**Polar lipids and free fatty acids in human breast milk from healthy lactating women (negative-mode lipidomics)**

Hand-expressed breast milk from healthy lactating women served as controls in a study of mothers recovering from lactational mastitis. Lipids were extracted and separated on a C30 reverse-phase column, then detected by negative-ion mass spectrometry. This mode favours free fatty acids and polar membrane lipids such as phosphatidylethanolamines, phosphatidylinositols and sphingolipids, whereas the triglycerides that make up most milk fat are mostly seen in positive mode.

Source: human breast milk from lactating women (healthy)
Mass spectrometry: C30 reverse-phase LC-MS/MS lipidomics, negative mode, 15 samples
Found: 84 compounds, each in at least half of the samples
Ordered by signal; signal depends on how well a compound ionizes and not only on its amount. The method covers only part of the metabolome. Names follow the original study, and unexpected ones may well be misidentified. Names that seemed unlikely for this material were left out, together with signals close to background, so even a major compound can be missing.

1. FA 20:4
2. FA 22:6
3. FA 22:4
4. FA 20:5
5. FA 22:5
6. PE 18:0_18:2
7. PC 18:0_18:2
8. PE 18:0_18:1
9. PC 16:0_18:2
10. PC 16:0_18:1
11. SM 18:1;O2/20:0
12. SM 18:1;O2/16:0
13. Cer 18:1;O2/24:1
14. SM 18:1;O2/18:0
15. PC 16:0_16:0
16. PE P-16:0/20:4
17. LPE 18:0
18. PE P-16:0/18:2
19. PE 18:0_20:4
20. PC 18:0_18:1
21. PE 16:0_18:1
22. PE 18:1_18:2
23. SM 18:1;O2/23:0
24. LPE 18:1
25. LPE 18:2
26. LPE 16:0
27. PE P-18:1/20:4
28. PE 16:0_18:2
29. HexCer 18:1;O2/24:0
30. LPC 16:0
31. Cer 18:1;O2/22:0
32. PE 18:0_22:6
33. PC 18:1_18:2
34. SM 18:1;O2/14:0
35. PE 18:1_18:1
36. PE P-16:0/22:6
37. PE P-18:0/20:4
38. Cer 18:1;O2/16:0
39. Cer 18:1;O2/20:0
40. LPC 18:2
41. HexCer 18:1;O2/24:1
42. PC 18:0_20:4
43. PE 18:0_22:4
44. PE 18:0_20:3
45. Cer 18:1;O2/18:0
46. PI 18:0_18:2
47. Cer 18:1;O2/23:0
48. HexCer 18:1;O2/16:0
49. PC 16:0_20:4
50. PI 18:0_20:4
51. LPE 22:6
52. LPE 20:4
53. PE 18:2_18:2
54. LPC 18:1
55. Cer 18:1;O2/24:0
56. PC 16:0_16:1
57. PE 18:1_20:4
58. PC 18:2_18:2
59. PE 18:0_22:5
60. PE 16:0_20:4
61. HexCer 18:1;O2/22:0
62. HexCer 18:1;O2/20:0
63. PC 18:1_18:1
64. Hex2Cer 18:1;O2/22:0
65. HexCer 18:1;O2/18:0
66. PI 18:0_20:3
67. PE 16:0_22:6
68. Hex2Cer 18:1;O2/24:0
69. PC 18:0_22:6
70. HexCer 18:1;O2/23:0
71. Cer 18:0;O2/16:0
72. LPC 18:0
73. PI 18:0_18:1
74. Cer 18:0;O2/24:1
75. Cer 18:0;O2/18:0
76. PC 18:0_20:3
77. PC 16:0_22:6
78. Cer 18:0;O2/24:0
79. Cer 18:0;O2/22:0
80. PI 16:0_18:1
81. PC 18:1_20:4
82. PI 16:0_18:2
83. PE 14:0_18:2
84. PI 16:0_20:4

Long-chain polyunsaturated free fatty acids (arachidonic, docosahexaenoic, eicosapentaenoic, docosapentaenoic and adrenic acids) lead the list. Negative-mode response differs greatly between lipid classes, so this order does not reflect amounts. The phospholipids, sphingomyelins, ceramides and hexosylceramides below them are typical of the milk fat globule membrane.